PE O-32:2

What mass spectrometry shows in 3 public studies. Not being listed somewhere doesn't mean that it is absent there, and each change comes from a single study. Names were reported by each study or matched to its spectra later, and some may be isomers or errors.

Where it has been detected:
- neuroblastoma PDX-derived organoid cells (Homo sapiens) [1 study]
- esophageal squamous cell carcinoma cells (Homo sapiens) [1 study]
- inner ear (Mus musculus) [1 study]